# Cer 18:2;O2/23:0

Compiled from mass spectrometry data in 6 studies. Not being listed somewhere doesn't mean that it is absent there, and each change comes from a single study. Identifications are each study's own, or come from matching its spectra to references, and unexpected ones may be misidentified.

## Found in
  blood plasma (Homo sapiens) — 3 studies
  heart (Mus musculus) — 2 studies
  blood (Homo sapiens) — 1 study
  blood serum (Homo sapiens) — 1 study